Glycerophospholipids and lysophospholipids detected by negative-mode lipidomics in human breast cancer cell lines

Lipids were extracted from pellets of 52 human breast cancer cell lines grown in RPMI 1640 with serum. Three mesenchymal-like lines were also sampled over time after treatment with the glycolysis inhibitor 2-deoxy-D-glucose or vehicle. Extracts were analysed by HILIC LC-MS/MS using targeted transitions in negative ion mode, which separates lipids by head-group class.

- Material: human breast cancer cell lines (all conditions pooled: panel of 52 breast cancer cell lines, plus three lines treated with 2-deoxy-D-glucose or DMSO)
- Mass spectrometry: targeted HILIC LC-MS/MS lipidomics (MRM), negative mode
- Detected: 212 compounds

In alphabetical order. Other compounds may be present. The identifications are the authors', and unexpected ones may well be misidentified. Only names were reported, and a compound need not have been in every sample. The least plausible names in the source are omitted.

- LPC 14:0
- LPC 16:0
- LPC 16:1
- LPC 18:0
- LPC 18:1
- LPC 18:2
- LPC 20:1
- LPC 20:3
- LPC 20:4
- LPE 14:0
- LPE 15:0
- LPE 16:0
- LPE 16:1
- LPE 17:0
- LPE 18:0
- LPE 18:1
- LPE 18:2
- LPE 18:3
- LPE 20:0
- LPE 20:1
- LPE 20:2
- LPE 20:3
- LPE 20:4
- LPE 20:5
- LPE 22:0
- LPE 22:1
- LPE 22:2
- LPE 22:4
- LPE 22:5
- LPE 22:6
- LPE 24:0
- LPE 24:1
- LPG 16:0
- LPG 18:0
- LPG 18:1
- LPG 18:2
- LPG 20:2
- LPG 20:3
- LPG 20:4
- LPG 22:4
- LPG 22:5
- LPG 22:6
- LPI 16:0
- LPI 16:1
- LPI 17:0
- LPI 18:0
- LPI 18:1
- LPI 18:2
- LPI 20:1
- LPI 20:2
- LPI 20:3
- LPI 20:4
- LPI 22:4
- LPI 22:5
- LPI 22:6
- LPS 18:0
- LPS 18:1
- LPS 20:0
- LPS 20:1
- LPS 20:3
- LPS 22:4
- LPS 22:5
- LPS 22:6
- PC 14:0_16:0
- PC 14:0_18:1
- PC 14:0_18:2
- PC 15:0_16:0
- PC 15:0_18:1
- PC 16:0_16:0
- PC 16:0_16:1
- PC 16:0_18:0
- PC 16:0_18:1
- PC 16:0_18:2
- PC 16:0_20:1
- PC 16:0_20:3
- PC 16:0_20:4
- PC 16:0_22:4
- PC 16:0_22:5
- PC 16:0_22:6
- PC 16:1_18:0
- PC 16:1_18:1
- PC 16:1_20:3
- PC 17:0_18:0
- PC 17:0_18:1
- PC 17:0_18:2
- PC 17:0_20:3
- PC 17:0_20:4
- PC 18:0_18:0
- PC 18:0_18:1
- PC 18:0_18:2
- PC 18:0_20:3
- PC 18:0_20:4
- PC 18:0_22:4
- PC 18:0_22:5
- PC 18:0_22:6
- PC 18:1_18:1
- PC 18:1_18:2
- PC 18:1_20:0
- PC 18:1_20:1
- PC 18:1_20:2
- PC 18:1_20:3
- PC 18:1_20:4
- PC 18:1_22:4
- PC 18:1_22:5
- PC 18:2_20:3
- PC 18:2_20:4
- PC 20:0_20:4
- PC 20:1_20:3
- PC 20:2_20:4
- PC 20:4_20:4
- PG 14:0_14:0 or BMP 14:0_14:0
- PG 14:0_18:1 or BMP 14:0_18:1
- PG 16:0_16:0 or BMP 16:0_16:0
- PG 16:0_16:1 or BMP 16:0_16:1
- PG 16:0_18:0 or BMP 16:0_18:0
- PG 16:0_18:1 or BMP 16:0_18:1
- PG 16:0_18:2 or BMP 16:0_18:2
- PG 16:0_20:0 or BMP 16:0_20:0
- PG 16:0_20:1 or BMP 16:0_20:1
- PG 16:0_20:2 or BMP 16:0_20:2
- PG 16:0_20:3 or BMP 16:0_20:3
- PG 16:0_20:4 or BMP 16:0_20:4
- PG 16:0_22:6 or BMP 16:0_22:6
- PG 16:1_18:0 or BMP 16:1_18:0
- PG 16:1_18:1 or BMP 16:1_18:1
- PG 16:1_18:2 or BMP 16:1_18:2
- PG 16:1_20:3 or BMP 16:1_20:3
- PG 16:1_20:4 or BMP 16:1_20:4
- PG 16:1_22:4 or BMP 16:1_22:4
- PG 16:1_22:5 or BMP 16:1_22:5
- PG 18:0_18:0 or BMP 18:0_18:0
- PG 18:0_18:1 or BMP 18:0_18:1
- PG 18:0_18:2 or BMP 18:0_18:2
- PG 18:0_18:3 or BMP 18:0_18:3
- PG 18:0_20:1 or BMP 18:0_20:1
- PG 18:0_20:2 or BMP 18:0_20:2
- PG 18:0_20:3 or BMP 18:0_20:3
- PG 18:0_20:4 or BMP 18:0_20:4
- PG 18:0_22:4 or BMP 18:0_22:4
- PG 18:0_22:5 or BMP 18:0_22:5
- PG 18:0_22:6 or BMP 18:0_22:6
- PG 18:1_18:1 or BMP 18:1_18:1
- PG 18:1_18:2 or BMP 18:1_18:2
- PG 18:1_18:3 or BMP 18:1_18:3
- PG 18:1_20:0 or BMP 18:1_20:0
- PG 18:1_20:1 or BMP 18:1_20:1
- PG 18:1_20:2 or BMP 18:1_20:2
- PG 18:1_20:3 or BMP 18:1_20:3
- PG 18:1_20:4 or BMP 18:1_20:4
- PG 18:1_22:4 or BMP 18:1_22:4
- PG 18:1_22:5 or BMP 18:1_22:5
- PG 18:1_22:6 or BMP 18:1_22:6
- PG 18:2_18:2 or BMP 18:2_18:2
- PG 18:2_20:0 or BMP 18:2_20:0
- PG 18:2_20:2 or BMP 18:2_20:2
- PG 18:2_20:3 or BMP 18:2_20:3
- PG 18:2_20:4 or BMP 18:2_20:4
- PG 18:2_22:5 or BMP 18:2_22:5
- PG 18:2_22:6 or BMP 18:2_22:6
- PG 20:1_20:4 or BMP 20:1_20:4
- PG 20:3_20:3 or BMP 20:3_20:3
- PG 20:3_20:4 or BMP 20:3_20:4
- PG 20:4_20:4 or BMP 20:4_20:4
- PG 20:4_22:4 or BMP 20:4_22:4
- PG 20:4_22:5 or BMP 20:4_22:5
- PG 20:4_22:6 or BMP 20:4_22:6
- PG 22:5_22:5 or BMP 22:5_22:5
- PG 22:5_22:6 or BMP 22:5_22:6
- PG 22:6_22:6 or BMP 22:6_22:6
- PI 14:0_16:0
- PI 14:0_18:0
- PI 15:0_16:0
- PI 15:0_18:0
- PI 16:0_16:0
- PI 16:0_16:1
- PI 16:0_17:0
- PI 16:0_18:0
- PI 16:0_18:1
- PI 16:0_18:2
- PI 16:0_20:1
- PI 16:0_20:2
- PI 16:0_20:3
- PI 16:0_20:4
- PI 16:0_20:5
- PI 16:0_22:5
- PI 16:0_22:6
- PI 16:1_18:0
- PI 17:0_18:0
- PI 17:0_18:1
- PI 17:0_18:2
- PI 17:0_20:3
- PI 17:0_20:4
- PI 17:0_22:5
- PI 17:0_22:6
- PI 18:0_18:0
- PI 18:0_18:1
- PI 18:0_18:2
- PI 18:0_18:3
- PI 18:0_20:1
- PI 18:0_20:2
- PI 18:0_20:3
- PI 18:0_20:4
- PI 18:0_20:5
- PI 18:0_22:4
- PI 18:0_22:5
- PI 18:0_22:6
- PI 18:1_18:1
- PI 18:1_20:1
- PI 20:0_20:4
- PS 16:0_16:0
- PS 16:0_18:2
- PS 16:1_18:1

The detected species cover phosphatidylcholines, phosphatidylinositols, a few phosphatidylserines, and lysophospholipids of several head groups. Phosphatidylglycerol and bis(monoacylglycero)phosphate have the same mass and are not told apart here, so each of those entries could be either lipid.